Title: DG 16:0_16:1

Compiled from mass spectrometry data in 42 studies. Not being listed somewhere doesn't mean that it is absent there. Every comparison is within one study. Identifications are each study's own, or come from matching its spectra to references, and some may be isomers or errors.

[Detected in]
liver (Mus musculus) [4 studies]
blood serum (Homo sapiens) [3 studies]
shoot (Arabidopsis thaliana) [1 study]
coelomic fluid (Azumapecten farreri) [1 study]
BmN cells (Bombyx mori) [1 study]
cultured cells (Candida glabrata) [1 study]
kidney marrow (Danio rerio) [1 study]
whole adult (Drosophila melanogaster) [1 study]
blood serum (Gallus gallus) [1 study]
Huh7 cells (Homo sapiens) [1 study]
HEK293T cells (Homo sapiens) [1 study]
iPSC-derived brain organoids (Homo sapiens) [1 study]
LIM1215 cells (Homo sapiens) [1 study]
HEC-1-B cells (Homo sapiens) [1 study]
N/TERT-1 cells (Homo sapiens) [1 study]
meningioma (Homo sapiens) [1 study]
HepG2 cells (Homo sapiens) [1 study]
blood plasma (Homo sapiens) [1 study]
OVCAR-8 cells (Homo sapiens) [1 study]
gastrocnemius muscle (Mus musculus) [1 study]
EO771 cells (Mus musculus) [1 study]
skin wound (Mus musculus) [1 study]
spleen B cells (Mus musculus) [1 study]
tear fluid (Mus musculus) [1 study]
feces (Mus musculus) [1 study]
feces (Mus musculus with Saccharomyces boulardii) [1 study]
C2C12 cells (Mus musculus) [1 study]
milk (Mus musculus) [1 study]
kidney (Mus musculus) [1 study]
hippocampus (Mus musculus) [1 study]
cultured cells (Mycobacterium smegmatis) [1 study]
cultured cells (Mycolicibacterium smegmatis) [1 study]
cultured cells (Saccharomyces cerevisiae) [1 study]
backfat (Sus scrofa) [1 study]
liver (Sus scrofa) [1 study]
blubber (Tursiops truncatus) [1 study]

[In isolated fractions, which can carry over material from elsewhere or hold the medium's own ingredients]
Huh7 cells, Golgi apparatus (Homo sapiens) [1 study]

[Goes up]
ASN2 deletion vs wild type, both 3 h in DMEM [Candida glabrata cells incubated in DMEM]: 2.5× (n=6)
palmitate (0.25 mM, 24 h) vs untreated [human HepG2 hepatoma cells]: 2.1× (n=3)
2-h nighttime restricted feeding vs ad libitum regular diet [liver of young male C57BL/6J mice]: 3.8× (n=5)
day 7 thrombopoietin culture vs freshly isolated day 0 [megakaryocytes from bone marrow of C57BL/6J mice]: 5.2× (n=3)

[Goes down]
30% inulin fiber diet vs regular diet [liver of young male C57BL/6J mice]: 3.8× (n=5)